Title: PG 18:0_20:4

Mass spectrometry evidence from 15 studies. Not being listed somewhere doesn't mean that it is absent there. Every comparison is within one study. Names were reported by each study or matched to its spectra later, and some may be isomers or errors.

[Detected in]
  heart (Mus musculus) [3 studies]
  A549 cells (Homo sapiens) [1 study]
  platelets (Homo sapiens) [1 study]
  cerebral cortex (Homo sapiens) [1 study]
  skin wound (Mus musculus) [1 study]
  skin (Mus musculus) [1 study]
  colon (Mus musculus) [1 study]
  kidney (Mus musculus) [1 study]
  cerebral cortex (Mus musculus) [1 study]
  retina (Mus musculus) [1 study]
  oocytes (Sus scrofa) [1 study]
  blubber (Tursiops truncatus) [1 study]

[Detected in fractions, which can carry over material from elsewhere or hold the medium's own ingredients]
  brain, synaptic junctions (Mus musculus) [1 study]

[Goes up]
  colon tissue of mice | pre-IBD (high-fat diet plus antibiotics) vs healthy control | 1.9-fold (n=6)
  heart tissue of mice | two-hit HFpEF (high-fat diet + L-NAME) vs control | 1.8-fold (n=3)
  kidneys of 8-month-old female C57BL/6J mice | high-fat diet vs normal control chow | 1.6-fold (n=3)